# Isoeugenol sulfate

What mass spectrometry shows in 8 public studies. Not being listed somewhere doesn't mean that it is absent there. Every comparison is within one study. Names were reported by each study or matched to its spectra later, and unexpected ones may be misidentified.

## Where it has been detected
* blood plasma (Homo sapiens) — 4 studies
* urine (Homo sapiens) — 3 studies
* blood serum (Homo sapiens) — 1 study

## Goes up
* ultra-processed diet vs unprocessed diet (2 weeks each, crossover) [urine (spot and 24-h) of adults in an inpatient feeding trial]: 2.3× (n=20)